== Methionine (entries 1 to 257 of 771) ==

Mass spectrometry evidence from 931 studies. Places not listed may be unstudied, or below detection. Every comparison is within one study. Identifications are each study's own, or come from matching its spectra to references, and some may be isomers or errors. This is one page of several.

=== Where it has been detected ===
blood serum (Homo sapiens) — 54 studies
blood plasma (Homo sapiens) — 53 studies
blood serum (Mus musculus) — 49 studies
feces (Mus musculus) — 49 studies
feces (Homo sapiens) — 39 studies
liver (Mus musculus) — 30 studies
blood plasma (Mus musculus) — 17 studies
colon contents (Mus musculus) — 12 studies
blood serum (Rattus norvegicus) — 12 studies
cecal contents (Mus musculus) — 11 studies
brain (Mus musculus) — 9 studies
rumen fluid (Bos taurus) — 8 studies
blood (Homo sapiens) — 8 studies
heart (Mus musculus) — 8 studies
cultured cells (Escherichia coli) — 7 studies
urine (Homo sapiens) — 7 studies
cultured cells (Staphylococcus aureus) — 7 studies
cecal contents (Gallus gallus) — 6 studies
hippocampus (Mus musculus) — 6 studies
blood plasma (Bos taurus) — 5 studies
saliva (Homo sapiens) — 5 studies
colon (Mus musculus) — 5 studies
bone marrow-derived macrophages (Mus musculus) — 5 studies
intestinal contents (Mus musculus) — 5 studies
kidney (Mus musculus) — 5 studies
liver (Rattus norvegicus) — 5 studies
cultured cells (Saccharomyces cerevisiae) — 5 studies
leaf (Arabidopsis thaliana) — 4 studies
cultured cells (Chlamydomonas reinhardtii) — 4 studies
head (Drosophila melanogaster) — 4 studies
gastrocnemius muscle (Mus musculus) — 4 studies
blood serum (Ovis aries) — 4 studies
blood plasma (Rattus norvegicus) — 4 studies
cultured cells (Salmonella enterica) — 4 studies
blood serum (Sus scrofa) — 4 studies
blood serum (Bos taurus) — 3 studies
larva (Danio rerio) — 3 studies
blood plasma (Equus caballus) — 3 studies
HEK293 cells (Homo sapiens) — 3 studies
colon (Homo sapiens) — 3 studies
breast milk (Homo sapiens) — 3 studies
red blood cells (Homo sapiens) — 3 studies
cerebral cortex (Mus musculus) — 3 studies
longissimus dorsi muscle (Ovis aries) — 3 studies
feces (Rattus norvegicus) — 3 studies
cecal content (Rattus norvegicus) — 3 studies
cultured cells (Schizosaccharomyces pombe) — 3 studies
leaf (Solanum lycopersicum) — 3 studies
tuber (Solanum tuberosum) — 3 studies
blood plasma (Sus scrofa) — 3 studies
feces (Sus scrofa) — 3 studies
bloodstream form (Trypanosoma brucei) — 3 studies
leaf (Arabidopsis thaliana with Pseudomonas syringae) — 2 studies
root (Arabidopsis thaliana) — 2 studies
shoot (Arabidopsis thaliana) — 2 studies
rumen fluid (Bos grunniens) — 2 studies
feces (Bos taurus) — 2 studies
rectal contents (Bos taurus) — 2 studies
milk (Bos taurus) — 2 studies
cultured cells (Candida glabrata) — 2 studies
rumen fluid (Capra hircus) — 2 studies
blood serum (Capra hircus) — 2 studies
seed (Chenopodium quinoa) — 2 studies
cultured cells (Chlorella sp.) — 2 studies
intestinal contents (Cyprinus carpio) — 2 studies
liver (Eleutheronema tetradactylum) — 2 studies
hepatopancreas (Eriocheir sinensis) — 2 studies
blood plasma (Gallus gallus) — 2 studies
blood serum (Gallus gallus) — 2 studies
follicular fluid (Homo sapiens) — 2 studies
nasal lavage fluid (Homo sapiens) — 2 studies
MDA-MB-231 cells (Homo sapiens) — 2 studies
U2OS cells (Homo sapiens) — 2 studies
A549 cells (Homo sapiens) — 2 studies
dried blood spot (Homo sapiens) — 2 studies
AGS cells (Homo sapiens) — 2 studies
cerebrospinal fluid (Homo sapiens) — 2 studies
sputum (Homo sapiens) — 2 studies
THP-1 cells (Homo sapiens) — 2 studies
cultured cells (Klebsiella pneumoniae) — 2 studies
cultured cells (Komagataella phaffii) — 2 studies
intestinal contents (Larimichthys crocea) — 2 studies
promastigotes (Leishmania donovani) — 2 studies
root (Medicago sativa) — 2 studies
bone marrow-derived dendritic cells (Mus musculus) — 2 studies
testis (Mus musculus) — 2 studies
RAW264.7 cells (Mus musculus) — 2 studies
tumor-associated macrophages (Mus musculus) — 2 studies
hepatocellular carcinoma (Mus musculus) — 2 studies
skeletal muscle (Mus musculus) — 2 studies
liver tumor (Mus musculus) — 2 studies
immortalized bone marrow-derived macrophages (Mus musculus) — 2 studies
quadriceps muscle (Mus musculus) — 2 studies
embryonic fibroblasts (Mus musculus) — 2 studies
leaf (Nicotiana tabacum) — 2 studies
liver (Oncorhynchus mykiss) — 2 studies
grain (Oryza sativa) — 2 studies
blood plasma (Ovis aries) — 2 studies
rumen fluid (Ovis aries) — 2 studies
cultured cells (Pseudomonas putida) — 2 studies
esophagus (Rattus norvegicus) — 2 studies
kidney (Rattus norvegicus) — 2 studies
leaf (Solanum tuberosum) — 2 studies
cultured cells (Streptococcus pneumoniae) — 2 studies
heart (Sus scrofa) — 2 studies
biceps femoris muscle (Sus scrofa) — 2 studies
milk (Sus scrofa) — 2 studies
cultured cells (Thalassiosira pseudonana) — 2 studies
leaf (Triticum aestivum) — 2 studies
cultured cells (Acidithiobacillus ferrooxidans) — 1 study
intestinal contents (Acrossocheilus fasciatus) — 1 study
salivary gland (Aedes aegypti) — 1 study
whole body minus foot (Aequiyoldia eightsii) — 1 study
skin (Ahaetulla prasina) — 1 study
cultured cells (Alexandrium pacificum) — 1 study
leaf (Amaranthus caudatus) — 1 study
seed (Amaranthus caudatus) — 1 study
leaf (Amaranthus cruentus) — 1 study
seed (Amaranthus cruentus) — 1 study
leaf (Amaranthus hypochondriacus) — 1 study
seed (Amaranthus hypochondriacus) — 1 study
jejunal contents (Anas platyrhynchos) — 1 study
larva (Anisakis simplex) — 1 study
embryo (Anopheles gambiae) — 1 study
hindgut (Apis mellifera) — 1 study
hemolymph (Apis mellifera) — 1 study
liver (Aquarana catesbeiana) — 1 study
leaf (Arabidopsis lyrata) — 1 study
whole plant (Arabidopsis thaliana) — 1 study
seedling (Arabidopsis thaliana) — 1 study
cell suspension culture (Arabidopsis thaliana) — 1 study
aerial parts (Arabidopsis thaliana) — 1 study
seed (Arabidopsis thaliana) — 1 study
root (Arachis hypogaea) — 1 study
shoot (Arachis hypogaea) — 1 study
polyp (Aurelia coerulea) — 1 study
polyp (Aurelia coerulea with Bacillus paramycoides) — 1 study
fruiting body (Auricularia heimuer) — 1 study
cultured cells (Auxenochlorella pyrenoidosa) — 1 study
leaf (Avena sativa) — 1 study
grain (Avena sativa) — 1 study
coelomic fluid (Azumapecten farreri) — 1 study
cultured cells (Bacillus siamensis) — 1 study
cultured cells (Bacteria) — 1 study
taproot (Beta vulgaris) — 1 study
hemolymph (Bombus terrestris) — 1 study
midgut (Bombyx mori) — 1 study
whole organism (Bombyx mori) — 1 study
whole larva (Bombyx mori) — 1 study
lung (Bos grunniens) — 1 study
liver (Bos grunniens) — 1 study
milk (Bos grunniens) — 1 study
jejunum (Bos grunniens) — 1 study
jejunum (Bos grunniens with Escherichia coli) — 1 study
jejunum (Bos grunniens with Escherichia coli with Pediococcus pentosaceus) — 1 study
liver (Bos taurus) — 1 study
rumen epithelium (Bos taurus) — 1 study
jejunal contents (Bos taurus) — 1 study
colostrum (Bos taurus) — 1 study
kefir (Bos taurus) — 1 study
mammary epithelial cells (Bos taurus) — 1 study
mammary gland (Bos taurus) — 1 study
mesophyll cells (Brassica napus) — 1 study
guard cells (Brassica napus) — 1 study
shoot (Brassica napus) — 1 study
root (Brassica rapa) — 1 study
milk (Bubalus bubalis) — 1 study
whole organism (Caenorhabditis elegans) — 1 study
young adult (Caenorhabditis elegans) — 1 study
copepodite (Calanus helgolandicus with Calanus finmarchicus) — 1 study
tea infusion (Camellia sinensis) — 1 study
milk (Camelus bactrianus) — 1 study
cultured cells (Candida albicans) — 1 study
blood plasma (Canis lupus familiaris) — 1 study
ovary (Canis lupus familiaris) — 1 study
blood serum (Canis lupus familiaris) — 1 study
cerebrospinal fluid (Canis lupus familiaris) — 1 study
blood plasma (Capra hircus) — 1 study
skeletal muscle (Capra hircus) — 1 study
skin (Capra hircus) — 1 study
testis (Capra hircus) — 1 study
rectal contents (Capra hircus) — 1 study
milk (Capra hircus) — 1 study
feces (Capra hircus) — 1 study
ovary (Capra hircus) — 1 study
uterus (Capra hircus) — 1 study
shoot apical meristem (Carica papaya) — 1 study
cultured cells (Caulobacter vibrioides) — 1 study
antler tip mesenchyme (Cervus nippon) — 1 study
cultured cells (Chaetoceros affinis) — 1 study
seed (Chenopodium album) — 1 study
seed (Chenopodium formosanum) — 1 study
leaf (Chimonobambusa quadrangularis) — 1 study
cultured cells (Chlorella) — 1 study
cultured cells (Chromochloris zofingiensis) — 1 study
fruit pith (Citrus reticulata) — 1 study
pistil (Clematis) — 1 study
cultured cells (Coscinodiscus granii) — 1 study
cultured cells (Coscinodiscus granii with Lagenisma coscinodisci) — 1 study
cultured cells (Coscinodiscus radiatus) — 1 study
cultured cells (Coscinodiscus radiatus with Marinobacter sp. CS1) — 1 study
cultured cells (Coscinodiscus radiatus with Mameliella sp. CS4) — 1 study
sperm (Crassostrea gigas) — 1 study
oocytes (Crassostrea gigas) — 1 study
CHO cells (Cricetulus griseus) — 1 study
needle (Cryptomeria fortunei) — 1 study
leaf (Cucumis sativus) — 1 study
root (Cucurbita pepo) — 1 study
hindgut (Cyprinus carpio) — 1 study
hindgut (Cyprinus carpio with Aeromonas hydrophila) — 1 study
mycelium (Cytospora chrysosperma) — 1 study
larva (Danio rerio with Streptococcus pneumoniae) — 1 study
tuber (Dioscorea polystachya) — 1 study
bulbil (Dioscorea polystachya) — 1 study
carcass (Drosophila melanogaster) — 1 study
whole body (Drosophila melanogaster) — 1 study
hemolymph (Drosophila melanogaster) — 1 study
muscle (Drosophila melanogaster) — 1 study
gut (Eisenia fetida) — 1 study
brain (Eleutheronema tetradactylum) — 1 study
intestine (Eleutheronema tetradactylum) — 1 study
biofilm (Enterococcus faecalis) — 1 study
epidermis (Epinephelus fuscoguttatus x Epinephelus lanceolatus) — 1 study
milk (Equus asinus) — 1 study
milk (Equus caballus) — 1 study
floral nectar (Eriobotrya japonica) — 1 study
blood serum (Felis catus) — 1 study
feces (Felis catus) — 1 study
root (Fragaria x ananassa) — 1 study
fruit (Fragaria x ananassa) — 1 study
mycelium (Fusarium oxysporum) — 1 study
blood plasma (Gallus gallus with Mycoplasma synoviae) — 1 study
cecum (Gallus gallus) — 1 study
feces (Gallus gallus) — 1 study
liver (Gallus gallus) — 1 study
subcutaneous adipose tissue (Gallus gallus domesticus) — 1 study
tuber (Gastrodia elata with Heyndrickxia coagulans) — 1 study
leaf (Ginkgo biloba) — 1 study
mycelium (Glomerella cingulata) — 1 study
hemolymph (Glossina morsitans morsitans) — 1 study
root (Glycine max) — 1 study
tempeh (Glycine max with Rhizopus sp.) — 1 study
seed (Glycine max) — 1 study
cultured cells (Hannaella zeae) — 1 study
cultured cells (Helicobacter pylori) — 1 study
liver (Homo sapiens) — 1 study
iPSC-derived cardiomyocytes (Homo sapiens) — 1 study
HONE-1 cells (Homo sapiens) — 1 study
HL-60 cells (Homo sapiens) — 1 study
T47D cells (Homo sapiens) — 1 study
HAP1 cells (Homo sapiens) — 1 study
carotid atherosclerotic plaque (Homo sapiens) — 1 study
granulosa cells (Homo sapiens) — 1 study
KGN cells (Homo sapiens) — 1 study
bronchoalveolar lavage fluid (Homo sapiens with Mycoplasma pneumoniae) — 1 study
vaginal secretion (Homo sapiens) — 1 study
iPSC-derived neural cells (Homo sapiens) — 1 study